Title: Fecal metabolites of mice with cerulein-induced acute pancreatitis (positive-mode LC-MS)

Acute pancreatitis was induced in C57BL/6 mice with cerulein, a cholecystokinin analogue that at high doses overstimulates pancreatic acinar cells and causes inflammatory injury. These mice received no probiotic. Their feces were profiled by untargeted reverse-phase LC-MS in positive ion mode.

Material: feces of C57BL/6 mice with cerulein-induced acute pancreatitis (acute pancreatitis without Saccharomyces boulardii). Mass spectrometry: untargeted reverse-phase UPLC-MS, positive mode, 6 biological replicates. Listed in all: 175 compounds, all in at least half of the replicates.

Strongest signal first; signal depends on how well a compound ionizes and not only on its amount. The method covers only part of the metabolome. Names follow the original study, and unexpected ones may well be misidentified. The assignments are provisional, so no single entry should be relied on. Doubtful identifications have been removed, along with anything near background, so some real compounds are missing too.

metabolite	detected in
LPC 16:0	6/6
LPE 16:0	6/6
Leucine	6/6
Phenylalanine	6/6
LPC 18:1	6/6
12-Ketolithocholic acid	6/6
Deoxycholic acid	6/6
Glutamic acid	6/6
LPE 18:1	6/6
Stercobilin	6/6
Choline	6/6
Hypoxanthine	6/6
Proline	6/6
LPE 18:2	6/6
9,10-DiHOME	6/6
Citrulline	6/6
MG 18:2	6/6
Thymidine	6/6
Thiamine	6/6
Picolinic acid	6/6
Kynurenic acid	6/6
Xanthine	6/6
Taurocholic acid	6/6
Deoxyguanosine	6/6
MG 18:1	6/6
Soyasaponin I	6/6
LPC 16:1	6/6
Palmitoylethanolamide	6/6
LPE 16:1	6/6
Imidazolepropionic acid	6/6
beta-Muricholic acid	6/6
Phe-Pro	6/6
Sphinganine	6/6
Carnitine	6/6
Deoxycytidine	6/6
CAR 18:1	6/6
12-Ketochenodeoxycholic acid	6/6
Deoxyadenosine	6/6
Urocanic acid	6/6
Cytidine	6/6
N1,N12-Diacetylspermine	6/6
Gly-Pro	6/6
9-OxoODE	6/6
Pyroglutamic acid	6/6
Arginine	6/6
LPC 22:6	6/6
Taurohyocholic acid	6/6
Pinitol	6/6
Val-Phe	6/6
Val-Leu	6/6
Adenosine	6/6
Leu-Tyr	6/6
Daidzein	6/6
Ile-Glu	6/6
Glu-Leu	6/6
Docosahexaenoic acid	6/6
Val-Ala	6/6
Gly-Ile	6/6
Pyridoxal	6/6
Pyropheophorbide a	6/6
Ala-Ile	6/6
Pro-Ala	6/6
Deoxyuridine	6/6
4-Aminobenzoic acid	6/6
Leu-Phe	6/6
Pyridoxamine	6/6
Biliverdin	6/6
5-Acetamidovaleric acid	6/6
Uric acid	6/6
Glycodeoxycholic acid	6/6
Leu-Lys	6/6
GABA	6/6
N-Acetylcadaverine	6/6
N-Acetylneuraminic acid	6/6
N6,N6,N6-Trimethyllysine	6/6
Ser-Leu	6/6
LPC 20:3	6/6
CAR 16:0	6/6
LPE 22:6	6/6
Pro-Thr	6/6
LPC 20:4	6/6
Gly-Phe	6/6
Val-Val	6/6
Asn-Ile	6/6
Gln-Leu	6/6
CAR 4:0;OH	6/6
Met-Pro	6/6
Leu-Val	6/6
Ile-Gly	6/6
Arg-Leu	6/6
Thr-Phe	6/6
CAR 2:0	6/6
Thr-Val	6/6
Leu-Thr	6/6
Riboflavin	6/6
Ile-Ala	6/6
Pro-Glu	6/6
Taurine	6/6
Sorbitol	6/6
Pheophorbide A	6/6
5'-Methylthioadenosine	6/6
Asp-Ile	6/6
N-Acetylputrescine	6/6
Thr-Ile	6/6
Creatinine	6/6
Thr-Glu	6/6
Methionine sulfoxide	6/6
CAR 4:0	6/6
Ala-Phe	6/6
Enterolactone	6/6
Campesterol	6/6
Indole-3-propionic acid	6/6
7-Methylguanine	6/6
Equol	6/6
MG 18:0	6/6
Ile-Trp	6/6
Asp-Thr	6/6
Xanthurenic acid	6/6
Gly-Trp	6/6
Asn-Phe	6/6
Ile-Arg	6/6
Glucosamine	6/6
Phosphate	6/6
Phe-Lys	6/6
Cadaverine	6/6
Glu-Ile	6/6
Ornithine	6/6
Met-Gly	6/6
Docosapentaenoic acid	6/6
Asp-Val	6/6
Asn-Leu	6/6
MG 16:0	6/6
Asn-Val	6/6
Tyr-Val	6/6
Phe-Gly	6/6
Phe-Arg	6/6
CAR 3:0	6/6
Thr-Tyr	6/6
Phe-Phe	6/6
1-Methyladenine	6/6
DG 16:0_16:1	6/6
1-Methyladenosine	6/6
Phe-Thr	6/6
N1-Acetylspermine	6/6
Lys-Tyr	6/6
CAR 14:1	6/6
CAR 12:0	6/6
CAR 5:0	6/6
Ser-Met	6/6
Pro-Ile	6/6
Glu-Gly	6/6
Asn-Tyr	6/6
Kynurenine	6/6
Phe-Tyr	6/6
Lys-Gly	6/6
4-Guanidinobutanoic acid	6/6
Gln-Tyr	6/6
7,12-Diketolithocholic acid	6/6
Hyodeoxycholic acid	6/6
Indolelactic acid	6/6
S-Adenosylmethionine	3/6
Glycocholic acid	6/6
Biotin	6/6
Met-Phe	6/6
FA 20:3	6/6
Ala-Trp	6/6
Glu-Phe	6/6
1-Methylxanthine	6/6
Trimethylamine N-oxide	6/6
Putrescine	6/6
1-Methylnicotinamide	5/6
Tyr-Ile	6/6
1-Methylguanosine	6/6
Trp-Leu	5/6
CAR 6:0	6/6

Lysophospholipids (LPC 16:0, LPE 16:0), free amino acids such as leucine and phenylalanine, microbially modified bile acids (12-ketolithocholic and deoxycholic acid) and the bilirubin breakdown product stercobilin lead the list. Plant compounds such as soyasaponin I, pinitol, daidzein and pyropheophorbide a come from the chow. Positive mode favours amines and choline lipids, so many acids are under-represented.